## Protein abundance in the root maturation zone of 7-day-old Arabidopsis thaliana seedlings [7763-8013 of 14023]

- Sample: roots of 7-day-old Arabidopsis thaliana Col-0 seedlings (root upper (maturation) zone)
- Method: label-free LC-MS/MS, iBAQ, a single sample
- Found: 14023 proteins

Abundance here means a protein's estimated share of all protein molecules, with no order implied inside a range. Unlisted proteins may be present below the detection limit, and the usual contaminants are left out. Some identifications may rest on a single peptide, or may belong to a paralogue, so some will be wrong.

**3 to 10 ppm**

| gene | name |
| --- | --- |
| 2MMP | Metalloendoproteinase 2-MMP |
| ABCC10 | ABC transporter C family member 10 |
| ABF3 | ABSCISIC ACID-INSENSITIVE 5-like protein 6 |
| ABIL1 | Protein ABIL1 |
| ACA9 | Calcium-transporting ATPase 9, plasma membrane-type |
| AHA4 | ATPase 4, plasma membrane-type |
| AHA7 | ATPase 7, plasma membrane-type |
| AHP5 | Histidine-containing phosphotransfer protein 5 |
| AP1M1 | AP-1 complex subunit mu-1 |
| APC4 | Anaphase-promoting complex subunit 4 |
| APS3 | ATP-sulfurylase 3, chloroplastic |
| ARAC7 | Rac-like GTP-binding protein ARAC7 |
| ARP | DNA-(apurinic or apyrimidinic site) endonuclease, chloroplastic |
| ASF1A | Probable histone chaperone ASF1A |
| At1g03140 | Pre-mRNA-splicing factor 18 |
| At1g06730 | At1g06730/F4H5_22 |
| At1g07700 | Thioredoxin-like 4, chloroplastic |
| At1g08125 | S-adenosyl-L-methionine-dependent methyltransferases superfamily protein |
| At1g11170 | Lysine ketoglutarate reductase trans-splicing-like protein (DUF707) |
| At1g14390 | Probable LRR receptor-like serine/threonine-protein kinase At1g14390 |
| At1g15730 | At1g15730/F7H2_7 |
| At1g16560 | Post-GPI attachment to proteins factor 3 |
| At1g18030 | Probable protein phosphatase 2C 8 |
| At1g23950 | UPF0725 protein At1g23950 |
| At1g26160 | 5'-deoxynucleotidase |
| At1g33230 | TMPIT-like protein |
| At1g33270 | Patatin |
| At1g35660 | Erythroid differentiation factor-like protein |
| At1g36980 | (thale cress) hypothetical protein |
| At1g54610 | Probable serine/threonine-protein kinase At1g54610 |
| At1g55830 | (thale cress) hypothetical protein |
| At1g56420 | (thale cress) hypothetical protein |
| At1g67325 | RanBP2-type zinc finger protein At1g67325 |
| At1g72190 | D-isomer specific 2-hydroxyacid dehydrogenase family protein |
| At1g77770 | Forkhead box protein, putative (DUF1644) |
| At1g78990 | HXXXD-type acyl-transferase family protein |
| At2g02780 | Probable LRR receptor-like serine/threonine-protein kinase At2g02780 |
| At2g16900 | Expressed protein |
| At2g19130 | G-type lectin S-receptor-like serine/threonine-protein kinase At2g19130 |
| At2g19870 | rRNA methyltransferase 1, mitochondrial |
| At2g21290 | Small ribosomal subunit protein bTHXm |
| At2g22120 | RING-CH-type domain-containing protein |
| AT2G30160 |  |
| At2g30270 | Protein LURP-one-related 7 |
| At2g30695 | peptidylprolyl isomerase |
| At2g31340 | Emb1381 |
| At2g33435 | (thale cress) hypothetical protein |
| At2g39360 | Probable receptor-like protein kinase At2g39360 |
| At2g40090 | Putative ABC1 protein At2g40090 |
| At2g42770 | Expressed protein |
| At2g43630 | Nucleusenvelope protein |
| At2g47630 | Serine aminopeptidase S33 domain-containing protein |
| At3g01324 | ECA1-like gametogenesis related family protein |
| At3g01810 | Uncharacterized protein At3g01810 |
| At3g02910 | Putative gamma-glutamylcyclotransferase At3g02910 |
| At3g03130 | LisH domain-like protein |
| At3g05190 | Branched-chain-amino-acid aminotransferase-like protein 1 |
| At3g08650 | Putative zinc transporter At3g08650 |
| At3g10760 | (thale cress) hypothetical protein |
| At3g10980 | (thale cress) hypothetical protein |
| AT3G11280 |  |
| At3g11530 | Vacuolar protein sorting 55 (VPS55) family protein |
| AT3G11950 |  |
| At3g12590 | Uncharacterized protein |
| At3g15890 | PTI1-like tyrosine-protein kinase At3g15890 |
| At3g17365 | S-adenosyl-L-methionine-dependent methyltransferases superfamily protein |
| At3g21100 | RNA-binding (RRM/RBD/RNP motifs) family protein |
| AT3G24860 |  |
| At3g25240 | Sulfate/thiosulfate import ATP-binding protein, putative (DUF506) |
| At3g27340 | Myb domain protein |
| At3g29680 | BAHD acyltransferase At3g29680 |
| At3g47910 | USP domain-containing protein |
| At3g48800 | (thale cress) hypothetical protein |
| At3g49140 | Uncharacterized protein At3g49140 |
| At3g52100 | RING/FYVE/PHD-type zinc finger family protein |
| AT3G57630 |  |
| At4g02220 | MYND-type domain-containing protein |
| At4g05090 | Putative 3'(2'),5'-bisphosphate nucleotidase, mitochondrial |
| At4g08230 | Glycine-rich protein |
| At4g08280 | Glutaredoxin-like protein |
| At4g09150 | T-complex protein 11 |
| At4g14096 | F-box/LRR-repeat protein At4g14096 |
| At4g14600 | Bet1-like protein At4g14600 |
| AT4G14650 |  |
| At4g16563 | Probable aspartyl protease At4g16563 |
| At4g17480 | Alpha/beta-Hydrolases superfamily protein |
| At4g19185 | WAT1-related protein At4g19185 |
| At4g22485 | Bifunctional inhibitor/lipid-transfer protein/seed storage 2S albumin superfamily protein |
| At4g24200 | Transcription elongation factor (TFIIS) family protein |
| At4g24760 | Alpha/beta-Hydrolases superfamily protein |
| At4g33480 | At4g33480 |
| At4g37700 | Uncharacterized protein |
| AT4G38500 |  |
| At5g02140 | Pathogenesis-related thaumatin superfamily protein |
| At5g04000 | Uncharacterized protein F8F6_210 |
| At5g05160 | Probable leucine-rich repeat receptor-like protein kinase At5g05160 |
| At5g05510 | (thale cress) hypothetical protein |
| At5g06590 | Uncharacterized protein |
| At5g07940 | Dentin sialophosphoprotein-like protein |
| At5g12850 | Zinc finger CCCH domain-containing protein 56 |
| At5g13070 | (thale cress) hypothetical protein |
| At5g14140 | (thale cress) hypothetical protein |
| At5g19120 | AT5g19120/T24G5_20 |
| At5g23590 | (thale cress) hypothetical protein |
| At5g37980 | Enoyl reductase (ER) domain-containing protein |
| At5g40640 | Transmembrane protein |
| At5g43450 | 1-aminocyclopropane-1-carboxylate oxidase homolog 10 |
| At5g49400 | (thale cress) hypothetical protein |
| At5g50330 | Protein kinase domain-containing protein |
| AT5G51080 |  |
| AT5G51350 |  |
| At5g52380 | CCHC-type domain-containing protein |
| At5g57830 | (thale cress) hypothetical protein |
| At5g58005 | Cytochrome c oxidase, subunit Vib family protein |
| At5g58620 | Zinc finger CCCH domain-containing protein 66 |
| At5g59480 | Putative ripening-related protein-like |
| At5g63410 | Protein kinase domain-containing protein |
| At5g63830 | HIT-type domain-containing protein |
| At5g65540 | Transcription initiation factor TFIID subunit |
| At5g66180 | SAM-dependent MTase RsmB/NOP-type domain-containing protein |
| At5g66560 | BTB/POZ domain-containing protein At5g66560 |
| At5g67220 | tRNA-dihydrouridine(16/17) synthase [NAD(P)(+)] |
| ATEXO70E1 |  |
| ATR3 | NADPH-dependent diflavin oxidoreductase 1 |
| B'EPSILON | Serine/threonine protein phosphatase 2A 57 kDa regulatory subunit B' epsilon isoform |
| B3GALT7 | Beta-1,3-galactosyltransferase 7 |
| BCHB | BEACH domain-containing protein B |
| BGAL12 | Beta-galactosidase 12 |
| BRN2 | RNA-binding protein BRN2 |
| BZIP9 | Basic leucine zipper 9 |
| CIPK10 | CBL-interacting serine/threonine-protein kinase 10 |
| CIPK4 | CBL-interacting serine/threonine-protein kinase 4 |
| COX19-2 |  |
| CRK4 | CDPK-related kinase 4 |
| CRRSP17 | Putative cysteine-rich repeat secretory protein 17 |
| CSN5B | COP9 signalosome complex subunit 5b |
| CTPA1 | Carboxyl-terminal-processing peptidase 1, chloroplastic |
| CYP704A2 |  |
| D6PKL1 | Serine/threonine-protein kinase D6PKL1 |
| DSP1 | Inositol diphosphatase DSP1 |
| DTX39 | Protein DETOXIFICATION 39 |
| EFL2 | Protein ELF4-LIKE 2 |
| EGY1 | Probable zinc metalloprotease EGY1, chloroplastic |
| EMB86 | Alanine--tRNA ligase, chloroplastic/mitochondrial |
| EZA1 | Histone-lysine N-methyltransferase EZA1 |
| FEI2 | LRR receptor-like serine/threonine-protein kinase FEI 2 |
| FH14 | Formin-like protein 14 |
| FLXL2 | Protein FLX-like 2 |
| FRS12 | Protein FAR1-RELATED SEQUENCE 12 |
| FSD2 | Superoxide dismutase [Fe] 2, chloroplastic |
| FTSH7 | ATP-dependent zinc metalloprotease FTSH 7, chloroplastic |
| FTSHI2 | Probable inactive ATP-dependent zinc metalloprotease FTSHI 2, chloroplastic |
| GALT5 | Hydroxyproline O-galactosyltransferase GALT5 |
| GATA24 | GATA transcription factor 24 |
| GLYR2 | Glyoxylate/succinic semialdehyde reductase 2, chloroplastic |
| GTE3 | Transcription factor GTE3, chloroplastic |
| GTE7 | Transcription factor GTE7 |
| HEN4 | KH domain-containing protein HEN4 |
| HHO2 | Transcription factor HHO2 |
| HMGB3 | High mobility group B protein 3 |
| HSD3 | 11-beta-hydroxysteroid dehydrogenase-like 3 |
| HSFB4 | Heat stress transcription factor B-4 |
| INVF | Probable alkaline/neutral invertase F |
| IP5P1 | Type I inositol polyphosphate 5-phosphatase 1 |
| IRE1B | Serine/threonine-protein kinase/endoribonuclease IRE1b |
| KIN14U | Kinesin-like protein KIN-14U |
| KIN7G | Kinesin-like protein KIN-7G |
| LD | Homeobox protein LUMINIDEPENDENS |
| MAK3 | N-alpha-acetyltransferase MAK3 |
| MBD2 | Methyl-CpG-binding domain-containing protein 2 |
| MCTP14 | Multiple C2 domain and transmembrane region protein 14 |
| MED20A | Mediator of RNA polymerase II transcription subunit 20a |
| MEE39 | Probable LRR receptor-like serine/threonine-protein kinase MEE39 |
| MES17 | Methylesterase 17 |
| MFDX1 | Adrenodoxin-like protein 1, mitochondrial |
| MFP1 | MAR-binding filament-like protein 1 |
| ML2 | Protein MEI2-like 2 |
| MLO10 | MLO-like protein 10 |
| MLO8 | MLO-like protein 8 |
| MPK18 | Mitogen-activated protein kinase 18 |
| MRS2-3 | Magnesium transporter MRS2-3 |
| MYB3R3 | Transcription factor MYB3R-3 |
| NAGLU | Alpha-N-acetylglucosaminidase |
| NAGS1 | Probable amino-acid acetyltransferase NAGS1, chloroplastic |
| NLP6 | Protein NLP6 |
| NPF7.3 | Protein NRT1/ PTR FAMILY 7.3 |
| NSL1 | MACPF domain-containing protein NSL1 |
| OFUT16 | O-fucosyltransferase 16 |
| OFUT29 | O-fucosyltransferase 29 |
| ORTH1 | E3 ubiquitin-protein ligase ORTHRUS 1 |
| OSCA1.8 | Hyperosmolality-gated Ca2+ permeable channel 1.8 |
| PAT10 | Protein S-acyltransferase 10 |
| PBL27 | Serine/threonine-protein kinase PBL27 |
| PBL35 | Serine/threonine-protein kinase PBL35 |
| PCFS4 | Polyadenylation and cleavage factor homolog 4 |
| PER19 | Peroxidase 19 |
| PER70 | Peroxidase 70 |
| PHT1-6 | Probable inorganic phosphate transporter 1-6 |
| PIP2-6 | Probable aquaporin PIP2-6 |
| PLA1 | Phospholipase A I |
| PP2C64 | Probable protein phosphatase 2C 64 |
| PPX2 | Serine/threonine-protein phosphatase PP-X isozyme 2 |
| PRA1H | PRA1 family protein H |
| PRL2 | Protein pleiotropic regulator PRL2 |
| PRMT16 | Protein arginine N-methyltransferase 1.6 |
| PRP1 | Proline-rich protein 1 |
| PSI3 | Protein PSK SIMULATOR 3 |
| PTAC10 | Protein PLASTID TRANSCRIPTIONALLY ACTIVE 10 |
| PUMP3 | Mitochondrial uncoupling protein 3 |
| PXC1 | Leucine-rich repeat receptor-like protein kinase PXC1 |
| RABH1C | Ras-related protein RABH1c |
| REF6 | Lysine-specific demethylase REF6 |
| RPA1D | Replication protein A 70 kDa DNA-binding subunit D |
| RPN5B | 26S proteasome non-ATPase regulatory subunit 12 homolog B |
| RTH | Protein RTE1-HOMOLOG |
| SAC3 | Phosphoinositide phosphatase SAC3 |
| SDH3-1 |  |
| SEC16B | Protein transport protein SEC16B homolog |
| SFC1 | Mitochondrial succinate-fumarate transporter 1 |
| SFH3 | Phosphatidylinositol/phosphatidylcholine transfer protein SFH3 |
| SGR6 | Protein SHOOT GRAVITROPISM 6 |
| SK1 | Shikimate kinase 1, chloroplastic |
| SKL1 | Probable inactive shikimate kinase like 1, chloroplastic |
| SLK1 | Probable transcriptional regulator SLK1 |
| SLT1 |  |
| SNL5 | Paired amphipathic helix protein Sin3-like 5 |
| SNRNP35 | U11/U12 small nuclear ribonucleoprotein 35 kDa protein |
| SP1L4 | Protein SPIRAL1-like 4 |
| SPI | Protein SPIRRIG |
| SR | Serine racemase |
| TAF6 | Transcription initiation factor TFIID subunit 6 |
| TBL14 | Protein trichome birefringence-like 14 |
| TCP14 | Transcription factor TCP14 |
| TENA_E | Bifunctional TENA-E protein |
| TFB1-1 | General transcription and DNA repair factor IIH subunit TFB1-1 |
| TTL1 | TPR repeat-containing thioredoxin TTL1 |
| UBC22 | Ubiquitin-conjugating enzyme E2 22 |
| UBP27 | Ubiquitin carboxyl-terminal hydrolase 27 |
| UCC3 | Uclacyanin-3 |
| UGT76C1 | UDP-glycosyltransferase 76C1 |
| UGT79B5 | UDP-glycosyltransferase 79B5 |
| UGT80B1 | Sterol 3-beta-glucosyltransferase UGT80B1 |
| VAR3 | Zinc finger protein VAR3, chloroplastic |
| VPS20.1 | Vacuolar protein sorting-associated protein 20 homolog 1 |
| VPS24-1 | Vacuolar protein sorting-associated protein 24 homolog 1 |
| VPS37-1 | Vacuolar protein-sorting-associated protein 37 homolog 1 |
| VTE4 | Tocopherol O-methyltransferase, chloroplastic |
| WRKY7 | Probable WRKY transcription factor 7 |
| XLG1 | Extra-large guanine nucleotide-binding protein 1 |
| XPB2 | General transcription and DNA repair factor IIH helicase/translocase subunit XPB2 |
| XYN1 | Endo-1,4-beta-xylanase 1 |